== 4-Acetylcatechol sulfate ==

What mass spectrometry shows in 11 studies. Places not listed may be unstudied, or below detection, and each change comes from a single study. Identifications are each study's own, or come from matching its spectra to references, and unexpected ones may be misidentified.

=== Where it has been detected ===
• blood plasma (Homo sapiens) — 5 studies
• blood serum (Homo sapiens) — 3 studies
• urine (Homo sapiens) — 2 studies
• blood serum (Mus musculus) — 2 studies
• fetal serum (Mus musculus) — 1 study